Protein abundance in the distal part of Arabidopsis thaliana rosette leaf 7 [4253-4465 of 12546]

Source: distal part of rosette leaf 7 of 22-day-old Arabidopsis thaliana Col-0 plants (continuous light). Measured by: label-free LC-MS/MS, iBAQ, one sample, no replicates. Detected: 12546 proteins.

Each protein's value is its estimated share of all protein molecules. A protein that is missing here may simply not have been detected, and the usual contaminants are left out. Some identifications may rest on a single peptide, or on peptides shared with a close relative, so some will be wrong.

rank,gene name,protein,abundance (ppm)
4253,TOPP8,Serine/threonine-protein phosphatase PP1 isozyme 8,14
4254,ORP3B,Oxysterol-binding protein-related protein 3B,14
4255,RZ1C,Glycine-rich RNA-binding protein RZ1C,14
4256,ALB4,"ALBINO3-like protein 1, chloroplastic",14
4257,TIM22-3,Mitochondrial import inner membrane translocase subunit TIM22-3,14
4258,AGD12,ADP-ribosylation factor GTPase-activating protein AGD12,14
4259,At4g30620,"Nucleoid-associated protein At4g30620, chloroplastic",14
4260,At2g01220,Uncharacterized protein At2g01220,14
4261,At5g58100,Transmembrane protein,14
4262,At2g30930,Expressed protein,14
4263,SEC3A,Exocyst complex component SEC3A,14
4264,TRS130,Trafficking protein particle complex II-specific subunit 130 homolog,14
4265,RTNLB8,Reticulon-like protein B8,14
4266,BGAL4,Beta-galactosidase 4,14
4267,At4g39840,Cell wall integrity/stress response component-like protein,14
4268,GEM,GLABRA2 expression modulator,14
4269,At5g62760,(thale cress) hypothetical protein,14
4270,ATC401,Pentatricopeptide repeat-containing protein At5g21222,14
4271,BAM1,"Beta-amylase 1, chloroplastic",14
4272,At1g14710,(thale cress) hypothetical protein,14
4273,At4g22285,Ubiquitin C-terminal hydrolases superfamily protein,14
4274,ACBP1,Acyl-CoA-binding domain-containing protein 1,14
4275,At3g13160,Small ribosomal subunit protein mS79 (rPPR3b),14
4276,At5g19050,Uncharacterized protein,14
4277,GLO3,Peroxisomal (S)-2-hydroxyacid oxidase GLO3,14
4278,At4g36500,(thale cress) hypothetical protein,14
4279,PEX5,Peroxisome biogenesis protein 5,14
4280,RABA5A,Ras-related protein RABA5a,14
4281,TDT,Tonoplast dicarboxylate transporter,14
4282,At3g25640,Protein MIZU-KUSSEI 1,14
4283,MCD1,Protein MULTIPLE CHLOROPLAST DIVISION SITE 1,14
4284,At3g23760,(thale cress) hypothetical protein,14
4285,REC3,Protein REDUCED CHLOROPLAST COVERAGE 3,14
4286,RH26,DEAD-box ATP-dependent RNA helicase 26,13
4287,FATA,"Oleoyl-acyl carrier protein thioesterase 1, chloroplastic",13
4288,At5g23575,Uncharacterized protein At5g23575,13
4289,At2g19790,AP-4 complex subunit sigma,13
4290,SQS1,Squalene synthase 1,13
4291,At3g15900,(thale cress) hypothetical protein,13
4292,At4g08350,Putative transcription elongation factor SPT5 homolog 1,13
4293,TPR1,,13
4294,At3g30841,Metalloenzyme domain-containing protein,13
4295,GNAT5,"GCN5-related N-acetyltransferase 5, chloroplastic",13
4296,At5g52960,(thale cress) hypothetical protein,13
4297,RH14,DEAD-box ATP-dependent RNA helicase 14,13
4298,LARP6A,La-related protein 6A,13
4299,PP16-2,16 kDa phloem protein 2,13
4300,ELF5A-1,Eukaryotic translation initiation factor 5A-1,13
4301,At3g52640/At3g52650,Nicastrin,13
4302,At5g67290,Uncharacterized protein At5g67290,13
4303,CLASP,CLIP-associated protein,13
4304,GAMMACAL2,"Gamma carbonic anhydrase-like 2, mitochondrial",13
4305,At3g25680,SLH domain protein,13
4306,CAR8,Protein C2-DOMAIN ABA-RELATED 8,13
4307,SBTI1.1,Subtilisin-like protease SBT1.1,13
4308,At4g01650,Polyketide cyclase / dehydrase and lipid transport protein,13
4309,SCD1,DENN domain and WD repeat-containing protein SCD1,13
4310,SSRP1,FACT complex subunit SSRP1,13
4311,BIG2,Brefeldin A-inhibited guanine nucleotide-exchange protein 2,13
4312,At4g08320,TPR8,13
4313,KINB2,SNF1-related protein kinase regulatory subunit beta-2,13
4314,MitHPPK/DHPS,"Folate synthesis bifunctional protein, mitochondrial",13
4315,At1g12380,DUF7963 domain-containing protein,13
4316,At1g26160,5'-deoxynucleotidase,13
4317,At1g48210,Protein kinase superfamily protein,13
4318,At4g37190,Protein misato homolog 1,13
4319,At4g26480,KH domain-containing protein At4g26480,13
4320,At2g34930,Disease resistance family protein / LRR family protein,13
4321,MOCS3,Adenylyltransferase and sulfurtransferase MOCS3,13
4322,IQD28,Protein IQ-DOMAIN 28,13
4323,MCTP6,Multiple C2 domain and transmembrane region protein 6,13
4324,At4g11790,Uncharacterized protein AT4g11790,13
4325,At2g39670,Radical SAM superfamily protein,13
4326,At3g21400,"Dynein beta chain, ciliary protein",13
4327,CPK10,Calcium-dependent protein kinase 10,13
4328,GAT1,"Thioredoxin M3, chloroplastic",13
4329,VPS41,Vacuolar protein sorting-associated protein 41 homolog,13
4330,At3g51130,PHAF1 protein At3g51130,13
4331,TFCE,Tubulin-folding cofactor E,13
4332,At1g80930,At1g80930/F23A5_23,13
4333,At3g20230,Ribosomal L18p/L5e family protein,13
4334,YSL6,Probable metal-nicotianamine transporter YSL6,13
4335,NCBP,Eukaryotic translation initiation factor NCBP,13
4336,PUX5,Plant UBX domain-containing protein 5,13
4337,At4g27680,26S proteasome regulatory particle chain RPT6-like protein,13
4338,At3g05180,GDSL esterase/lipase At3g05180,13
4339,At2g36885,Expressed protein,13
4340,NANA,"Aspartic proteinase NANA, chloroplast",13
4341,At5g46620,(thale cress) hypothetical protein,13
4342,VTI12,Vesicle transport v-SNARE 12,13
4343,At2g01190,AT2G01190 protein,13
4344,PLA2-ALPHA,Phospholipase A2-alpha,13
4345,At4g36440,G-protein coupled receptor,13
4346,CBL3,Calcineurin B-like protein 3,13
4347,At1g06640,1-aminocyclopropane-1-carboxylate oxidase homolog 2,13
4348,3BETAHSD/D1,3beta-hydroxysteroid-dehydrogenase/decarboxylase isoform 1,13
4349,GLU2,"Ferredoxin-dependent glutamate synthase 2, chloroplastic",13
4350,At2g16710,"Iron-sulfur assembly protein IscA-like 1, mitochondrial",13
4351,HDA5,Histone deacetylase 5,13
4352,AAE17,"Probable acyl-activating enzyme 17, peroxisomal",13
4353,AT5G63040,,13
4354,RH40,DEAD-box ATP-dependent RNA helicase 40,13
4355,GLN1-4,Glutamine synthetase cytosolic isozyme 1-4,13
4356,DEX1,Protein DEFECTIVE IN EXINE FORMATION 1,13
4357,MSRA3,Peptide methionine sulfoxide reductase A3,13
4358,At4g31810,Small ribosomal subunit protein mS47,13
4359,At3g55430,"glucan endo-1,3-beta-D-glucosidase",13
4360,UKL4,Uridine kinase-like protein 4,13
4361,LIP5,Protein HOMOLOG OF MAMMALIAN LYST-INTERACTING PROTEIN 5,13
4362,PP2AB2,Serine/threonine protein phosphatase 2A 55 kDa regulatory subunit B beta isoform,13
4363,VHA-d1,V-type proton ATPase subunit d1,13
4364,At2g47850,Zinc finger CCCH domain-containing protein 32,13
4365,ATMAP4K,,13
4366,At4g24810,Uncharacterized protein At4g24810,13
4367,AT5G45500,,13
4368,PES1,"Phytyl ester synthase 1, chloroplastic",13
4369,At5g05200,"Uncharacterized aarF domain-containing protein kinase At5g05200, chloroplastic",13
4370,AT3G09980,,13
4371,PCMP-H16,"Pentatricopeptide repeat-containing protein At5g04780, mitochondrial",13
4372,LCKB2,"Sphingoid long-chain bases kinase 2, mitochondrial",13
4373,At2g27140,At2g27140,13
4374,NFD3,Small ribosomal subunit protein uS11m,13
4375,RH47,"DEAD-box ATP-dependent RNA helicase 47, mitochondrial",13
4376,At2g37020,Translin family protein,13
4377,At3g24190,AT3g24190/MUJ8_17,13
4378,ZIP11,Zinc transporter 11,13
4379,CGLD27,"Protein CONSERVED IN THE GREEN LINEAGE AND DIATOMS 27, chloroplastic",13
4380,At5g12190,Splicing factor 3B subunit 6-like protein,13
4381,LTPG14,Non-specific lipid transfer protein GPI-anchored 14,13
4382,At1g02960,Kinetochore protein,13
4383,RABG3B,Ras-related protein RABG3b,13
4384,At2g30880,Uncharacterized protein At2g30880,13
4385,GNAT9,GCN5-related N-acetyltransferase 9,13
4386,SEC23D,Protein transport protein SEC23 D,13
4387,At2g44525,NADH dehydrogenase [ubiquinone] 1 alpha subcomplex assembly factor 3,13
4388,AL1,PHD finger protein ALFIN-LIKE 1,13
4389,At2g33840,"Tyrosine--tRNA ligase 1, cytoplasmic",13
4390,MDC12.19,Protein GET4,13
4391,At3g62810,(thale cress) hypothetical protein,13
4392,LTP6,Non-specific lipid-transfer protein 6,13
4393,COX6A,"Cytochrome c oxidase subunit 6a, mitochondrial",13
4394,SMD1A,Small nuclear ribonucleoprotein SmD1a,13
4395,UGT76C2,UDP-glycosyltransferase 76C2,13
4396,At3g26085,CAAX amino terminal protease family protein,13
4397,At1g76020,Thioredoxin-like fold domain-containing protein,13
4398,SR45,Serine/arginine-rich splicing factor SR45,13
4399,FKBP65,Peptidyl-prolyl cis-trans isomerase FKBP65,13
4400,PYRR,"Riboflavin biosynthesis protein PYRR, chloroplastic",13
4401,At1g77480,Aspartic proteinase Asp1,13
4402,AHL14,AT-hook motif nuclear-localized protein 14,13
4403,At1g04800,At1g04800,13
4404,ECH,Golgi apparatus membrane protein-like protein ECHIDNA,13
4405,At3g18410,NADH dehydrogenase [ubiquinone] 1 beta subcomplex subunit 10-B,13
4406,At5g01460,LIMR family protein At5g01460,13
4407,VPS35C,Vacuolar protein sorting-associated protein 35C,13
4408,At4g02480,Uncharacterized protein At4g02480,13
4409,SPT16,FACT complex subunit SPT16,13
4410,AT5G59840,,13
4411,At1g63010,SPX domain-containing membrane protein At1g63010,13
4412,At1g80180,MAPK kinase substrate protein At1g80180,13
4413,SCAMP4,Secretory carrier-associated membrane protein 4,13
4414,At1g36280,Adenylosuccinate lyase,13
4415,TIM10,Mitochondrial import inner membrane translocase subunit TIM10,13
4416,CYP89A2,Cytochrome P450 89A2,13
4417,TOL2,TOM1-like protein 2,13
4418,PSB27-2,"Photosystem II D1 precursor processing protein PSB27-H2, chloroplastic",13
4419,MNS1,"Mannosyl-oligosaccharide 1,2-alpha-mannosidase MNS1",13
4420,BPG2,"GTP-binding protein BRASSINAZOLE INSENSITIVE PALE GREEN 2, chloroplastic",13
4421,At4g03020,Transducin family protein,13
4422,SEC23E,Protein transport protein SEC23 E,13
4423,At4g24730,Manganese-dependent ADP-ribose/CDP-alcohol diphosphatase,13
4424,VPS51,Vacuolar protein sorting-associated protein 51 homolog,13
4425,DEK2,DEK domain-containing chromatin-associated protein 2,13
4426,At2g44260,DUF946 family protein (DUF946),13
4427,At1g43860,At1g43860,13
4428,PARG2,Probable poly(ADP-ribose) glycohydrolase 2,13
4429,At4g05150,Uncharacterized protein AT4g05150,12
4430,ABCE3,ABC transporter E family member 3,12
4431,RH20,DEAD-box ATP-dependent RNA helicase 20,12
4432,At3g21360,Clavaminate synthase-like protein At3g21360,12
4433,NIFU3,"NifU-like protein 3, chloroplastic",12
4434,AIH,Agmatine deiminase,12
4435,ABCG32,ABC transporter G family member 32,12
4436,At2g43780,At2g43780/F18O19.11,12
4437,At1g05270,(thale cress) hypothetical protein,12
4438,TPS1,"Alpha,alpha-trehalose-phosphate synthase [UDP-forming] 1",12
4439,ABCG7,ABC transporter G family member 7,12
4440,THY-1,Bifunctional dihydrofolate reductase-thymidylate synthase 1,12
4441,At3g62710,Uncharacterized protein,12
4442,NPF6.4,Protein NRT1/ PTR FAMILY 6.4,12
4443,TRI,Tropinone reductase homolog At2g29330,12
4444,At3g04760,"Pentatricopeptide repeat-containing protein At3g04760, chloroplastic",12
4445,FOLD1,"Bifunctional protein FolD 1, mitochondrial",12
4446,At1g30300,(thale cress) hypothetical protein,12
4447,ARD4,Acireductone dioxygenase 4,12
4448,At3g16760,At3g16760,12
4449,At1g72690,At1g72690,12
4450,At4g38040,AT4G38040 protein,12
4451,AT5G56020,,12
4452,BHLH128,Transcription factor bHLH128,12
4453,CRR7,"Protein CHLORORESPIRATORY REDUCTION 7, chloroplastic",12
4454,PFK7,ATP-dependent 6-phosphofructokinase 7,12
4455,At1g72480,Uncharacterized protein At1g72480,12
4456,At1g51840,Malectin-like domain-containing protein,12
4457,PMP,,12
4458,At5g19850,AB hydrolase-1 domain-containing protein,12
4459,At5g28040,Probable transcription factor At5g28040,12
4460,POT13,Potassium transporter 13,12
4461,At3g60910,S-adenosyl-L-methionine-dependent methyltransferases superfamily protein,12
4462,At2g42975,(thale cress) hypothetical protein,12
4463,At5g25070,Neurofilament light protein,12
4464,BSL3,Serine/threonine-protein phosphatase BSL3,12
4465,MIRO2,Mitochondrial Rho GTPase 2,12